**Alanine (entries 1 to 273 of 546)**

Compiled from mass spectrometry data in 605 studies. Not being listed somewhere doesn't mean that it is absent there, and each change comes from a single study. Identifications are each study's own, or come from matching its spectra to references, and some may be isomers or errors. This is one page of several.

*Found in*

- blood plasma (Homo sapiens)	40 studies
- blood serum (Mus musculus)	33 studies
- feces (Mus musculus)	29 studies
- blood serum (Homo sapiens)	28 studies
- feces (Homo sapiens)	24 studies
- liver (Mus musculus)	21 studies
- blood plasma (Mus musculus)	13 studies
- urine (Homo sapiens)	8 studies
- cecal contents (Mus musculus)	8 studies
- cultured cells (Escherichia coli)	7 studies
- brain (Mus musculus)	7 studies
- colon contents (Mus musculus)	6 studies
- cecal contents (Gallus gallus)	5 studies
- heart (Mus musculus)	5 studies
- cultured cells (Saccharomyces cerevisiae)	5 studies
- blood serum (Sus scrofa)	5 studies
- milk (Bos taurus)	4 studies
- cultured cells (Chlamydomonas reinhardtii)	4 studies
- saliva (Homo sapiens)	4 studies
- bone marrow-derived macrophages (Mus musculus)	4 studies
- kidney (Mus musculus)	4 studies
- gastrocnemius muscle (Mus musculus)	4 studies
- cecal contents (Rattus norvegicus)	4 studies
- blood serum (Rattus norvegicus)	4 studies
- cultured cells (Salmonella enterica)	4 studies
- leaf (Arabidopsis thaliana)	3 studies
- rumen fluid (Bos taurus)	3 studies
- head (Drosophila melanogaster)	3 studies
- MDA-MB-231 cells (Homo sapiens)	3 studies
- feces (Rattus norvegicus)	3 studies
- cultured cells (Staphylococcus aureus)	3 studies
- hindgut (Apis mellifera)	2 studies
- root (Arabidopsis thaliana)	2 studies
- shoot (Arabidopsis thaliana)	2 studies
- blood serum (Bos taurus)	2 studies
- cultured cells (Candida glabrata)	2 studies
- larva (Danio rerio)	2 studies
- liver (Eleutheronema tetradactylum)	2 studies
- blood serum (Gallus gallus)	2 studies
- HEK293 cells (Homo sapiens)	2 studies
- colon (Homo sapiens)	2 studies
- U2OS cells (Homo sapiens)	2 studies
- A549 cells (Homo sapiens)	2 studies
- dried blood spot (Homo sapiens)	2 studies
- synovial fluid (Homo sapiens)	2 studies
- sputum (Homo sapiens)	2 studies
- breast milk (Homo sapiens)	2 studies
- HepG2 cells (Homo sapiens)	2 studies
- cultured cells (Klebsiella pneumoniae)	2 studies
- promastigotes (Leishmania donovani)	2 studies
- shoot (Lotus japonicus)	2 studies
- blood plasma (Macaca mulatta with Plasmodium knowlesi)	2 studies
- bone marrow-derived dendritic cells (Mus musculus)	2 studies
- lung (Mus musculus)	2 studies
- RAW264.7 cells (Mus musculus)	2 studies
- hepatocellular carcinoma (Mus musculus)	2 studies
- intestinal contents (Mus musculus)	2 studies
- hippocampus (Mus musculus)	2 studies
- colon (Mus musculus)	2 studies
- cerebral cortex (Mus musculus)	2 studies
- urine (Mus musculus)	2 studies
- quadriceps muscle (Mus musculus)	2 studies
- embryonic fibroblasts (Mus musculus)	2 studies
- leaf (Nicotiana tabacum)	2 studies
- seed (Oryza sativa)	2 studies
- grain (Oryza sativa)	2 studies
- cultured cells (Pseudomonas putida)	2 studies
- liver (Rattus norvegicus)	2 studies
- kidney (Rattus norvegicus)	2 studies
- fruit (Solanum lycopersicum)	2 studies
- cultured cells (Streptococcus pneumoniae)	2 studies
- heart (Sus scrofa)	2 studies
- feces (Sus scrofa)	2 studies
- bloodstream form (Trypanosoma brucei)	2 studies
- forest soil (microbial community)	2 studies
- cultured cells (Acidithiobacillus ferrooxidans)	1 study
- cultured cells (Acinetobacter baumannii)	1 study
- intestinal contents (Acrossocheilus fasciatus)	1 study
- salivary gland (Aedes aegypti)	1 study
- cultured cells (Alexandrium sp.)	1 study
- leaf (Amaranthus caudatus)	1 study
- seed (Amaranthus caudatus)	1 study
- leaf (Amaranthus cruentus)	1 study
- seed (Amaranthus cruentus)	1 study
- leaf (Amaranthus hypochondriacus)	1 study
- seed (Amaranthus hypochondriacus)	1 study
- cultured cells (Amphidinium sp.)	1 study
- feces (Andrias davidianus)	1 study
- larva (Anisakis simplex)	1 study
- embryo (Anopheles gambiae)	1 study
- leaf (Arabidopsis lyrata)	1 study
- leaf (Arabidopsis thaliana with Pseudomonas syringae)	1 study
- seedling (Arabidopsis thaliana)	1 study
- cell suspension culture (Arabidopsis thaliana)	1 study
- aerial parts (Arabidopsis thaliana)	1 study
- seed (Arabidopsis thaliana)	1 study
- shoot (Arachis hypogaea)	1 study
- conidia (Aspergillus nidulans)	1 study
- fruiting body (Auricularia heimuer)	1 study
- taproot (Beta vulgaris)	1 study
- brain (Bombus terrestris)	1 study
- hemolymph (Bombus terrestris)	1 study
- whole larva (Bombyx mori)	1 study
- rumen fluid (Bos grunniens)	1 study
- jejunum (Bos grunniens)	1 study
- jejunum (Bos grunniens with Escherichia coli)	1 study
- jejunum (Bos grunniens with Escherichia coli with Pediococcus pentosaceus)	1 study
- liver (Bos taurus)	1 study
- blood plasma (Bos taurus)	1 study
- jejunal contents (Bos taurus)	1 study
- urine (Bos taurus)	1 study
- mammary gland (Bos taurus)	1 study
- mammary epithelial cells (Bos taurus)	1 study
- mesophyll cells (Brassica napus)	1 study
- guard cells (Brassica napus)	1 study
- shoot (Brassica napus)	1 study
- whole organism (Caenorhabditis elegans)	1 study
- L4/young adult (Caenorhabditis elegans)	1 study
- young adult (Caenorhabditis elegans)	1 study
- leaf (Camelina sativa)	1 study
- leaf (Camellia sinensis)	1 study
- cultured cells (Candida albicans)	1 study
- blood plasma (Canis lupus familiaris)	1 study
- blood plasma (Capra hircus)	1 study
- skeletal muscle (Capra hircus)	1 study
- skin (Capra hircus)	1 study
- rumen fluid (Capra hircus)	1 study
- blood serum (Capra hircus)	1 study
- feces (Capra hircus)	1 study
- seed (Chenopodium quinoa)	1 study
- cultured cells (Chlorella)	1 study
- Vero cells (Chlorocebus aethiops)	1 study
- cultured cells (Chromochloris zofingiensis)	1 study
- sperm (Crassostrea gigas)	1 study
- oocytes (Crassostrea gigas)	1 study
- CHO cells (Cricetulus griseus)	1 study
- needle (Cryptomeria fortunei)	1 study
- leaf (Cucumis sativus)	1 study
- hypocotyl (Cucurbita moschata)	1 study
- intestinal contents (Cyprinus carpio)	1 study
- larva (Danio rerio with Streptococcus pneumoniae)	1 study
- tuber (Dioscorea polystachya)	1 study
- cultured cells (Ditylum sp.)	1 study
- whole body (Drosophila melanogaster)	1 study
- hemolymph (Drosophila melanogaster)	1 study
- muscle (Drosophila melanogaster)	1 study
- third instar larva (Drosophila melanogaster)	1 study
- cultured cells (Dunaliella sp.)	1 study
- intestine (Eleutheronema tetradactylum)	1 study
- cultured cells (Emiliania huxleyi)	1 study
- cultured cells (Enterococcus faecalis)	1 study
- blood plasma (Equus caballus)	1 study
- hepatopancreas (Eriocheir sinensis)	1 study
- cultured cells (Euglena gracilis)	1 study
- feces (Felis catus)	1 study
- lung (Gallus gallus)	1 study
- lung (Gallus gallus with Avian orthoavulavirus 1)	1 study
- seminal plasma (Gallus gallus)	1 study
- jejunal contents (Gallus gallus)	1 study
- feces (Gallus gallus)	1 study
- liver (Gallus gallus)	1 study
- fruit peel (Garcinia mangostana)	1 study
- fruit flesh (Garcinia mangostana)	1 study
- trophozoites (Giardia duodenalis)	1 study
- trophozoites (Giardia duodenalis with Giardia lamblia virus)	1 study
- mycelium (Glomerella cingulata)	1 study
- tempeh (Glycine max with Rhizopus sp.)	1 study
- leaf (Glycine max)	1 study
- root (Glycine max)	1 study
- seed (Glycine max)	1 study
- stem (Glycine max)	1 study
- leaf (Glycine soja)	1 study
- root (Glycine soja)	1 study
- peripheral blood mononuclear cells (Homo sapiens)	1 study
- erythroblasts (Homo sapiens)	1 study
- nasal cavity (Homo sapiens)	1 study
- liver (Homo sapiens)	1 study
- iPSC-derived cardiomyocytes (Homo sapiens)	1 study
- HONE-1 cells (Homo sapiens)	1 study
- HAP1 cells (Homo sapiens)	1 study
- carotid atherosclerotic plaque (Homo sapiens)	1 study
- granulosa cells (Homo sapiens)	1 study
- KGN cells (Homo sapiens)	1 study
- follicular fluid (Homo sapiens)	1 study
- iPSC-derived neural cells (Homo sapiens)	1 study
- brain organoids (Homo sapiens)	1 study
- H1792 cells (Homo sapiens)	1 study
- colostrum (Homo sapiens)	1 study
- stomach (Homo sapiens)	1 study
- THLE-2 cells (Homo sapiens)	1 study
- RPTEC/TERT1 cells (Homo sapiens)	1 study
- left atrial appendage (Homo sapiens)	1 study
- monocytes (Homo sapiens)	1 study
- thrombus (Homo sapiens)	1 study
- nasal mucosa (Homo sapiens)	1 study
- adipose tissue (Homo sapiens)	1 study
- skin fibroblasts (Homo sapiens)	1 study
- tear fluid (Homo sapiens)	1 study
- vitreous humor (Homo sapiens)	1 study
- biliary organoids (Homo sapiens)	1 study
- Hep3B cells (Homo sapiens)	1 study
- SH-SY5Y cells (Homo sapiens)	1 study
- gastric cancer cell lines (Homo sapiens)	1 study
- A2780/DDP cells (Homo sapiens)	1 study
- breast (Homo sapiens)	1 study
- bronchial epithelial lining fluid (Homo sapiens)	1 study
- nasal lavage fluid (Homo sapiens)	1 study
- Ramos cells (Homo sapiens)	1 study
- colorectal cancer organoids (Homo sapiens)	1 study
- B cells (Homo sapiens with Human gammaherpesvirus 4)	1 study
- PC-3M cells (Homo sapiens)	1 study
- Calu-3 cells (Homo sapiens)	1 study
- skin (Homo sapiens)	1 study
- HEK293T cells (Homo sapiens)	1 study
- patient-derived xenograft tumor (Homo sapiens with Mus musculus)	1 study
- breast tumor (Homo sapiens)	1 study
- meconium (Homo sapiens)	1 study
- leukocytes (Homo sapiens)	1 study
- cerebrospinal fluid (Homo sapiens)	1 study
- cerebrospinal fluid (Homo sapiens with Trypanosoma brucei)	1 study
- blood plasma (Homo sapiens with Trypanosoma brucei)	1 study
- oropharynx (Homo sapiens)	1 study
- SCC13 cells (Homo sapiens)	1 study
- semen (Homo sapiens)	1 study
- MCF-7 cells (Homo sapiens)	1 study
- HSC-3 cells (Homo sapiens)	1 study
- skeletal muscle (Homo sapiens)	1 study
- glioblastoma xenograft (Homo sapiens with Mus musculus)	1 study
- nasal mucus (Homo sapiens)	1 study
- H9 embryonic stem cells (Homo sapiens)	1 study
- Jurkat cells (Homo sapiens)	1 study
- MOLT-16 cells (Homo sapiens)	1 study
- ascending aorta (Homo sapiens)	1 study
- colorectum (Homo sapiens)	1 study
- OVCAR-8 cells (Homo sapiens)	1 study
- 786-O cells (Homo sapiens)	1 study
- THP-1 cells (Homo sapiens)	1 study
- pancreas (Homo sapiens)	1 study
- Panc 10.05 cells (Homo sapiens)	1 study
- leaf (Hordeum vulgare)	1 study
- grain (Hordeum vulgare)	1 study
- ISE6 cells (Ixodes scapularis)	1 study
- ISE6 cells (Ixodes scapularis with Anaplasma phagocytophilum)	1 study
- ISE6 cells (Ixodes scapularis with Borrelia burgdorferi)	1 study
- ISE6 cells (Ixodes scapularis with Rickettsia buchneri)	1 study
- mycelium (Kitasatospora aureofaciens)	1 study
- cultured cells (Komagataella phaffii)	1 study
- cultured cells (Lactiplantibacillus plantarum)	1 study
- promastigotes (Leishmania lainsoni)	1 study
- axenic amastigotes (Leishmania lainsoni)	1 study
- aerial parts (Limoniastrum monopetalum)	1 study
- shoot (Lotus burttii)	1 study
- shoot (Lotus corniculatus)	1 study
- shoot (Lotus creticus)	1 study
- shoot (Lotus filicaulis)	1 study
- shoot (Lotus tenuis)	1 study
- shoot (Lotus uliginosus)	1 study
- forewing (Lycorma delicatula)	1 study
- anterior insular cortex (Macaca fascicularis)	1 study
- parietal cortex (Macaca fascicularis)	1 study
- primary visual cortex (Macaca fascicularis)	1 study
- blood plasma (Macaca fascicularis with Plasmodium knowlesi)	1 study
- bone marrow plasma (Macaca fascicularis with Plasmodium knowlesi)	1 study
- blood plasma (Macaca mulatta with Plasmodium coatneyi)	1 study
- bone marrow plasma (Macaca mulatta with Plasmodium knowlesi)	1 study
- cerebrospinal fluid (Macaca mulatta with Plasmodium knowlesi)	1 study
- hepatopancreas (Macrobrachium nipponense)	1 study
- hemolymph (Macrobrachium rosenbergii)	1 study
- feces (Manis javanica with Manis pentadactyla)	1 study
- root (Medicago sativa)	1 study
- seed (Medicago truncatula)	1 study
- cultured cells (Mesotaenium endlicherianum)	1 study
- cultured cells (Microchloropsis gaditana)	1 study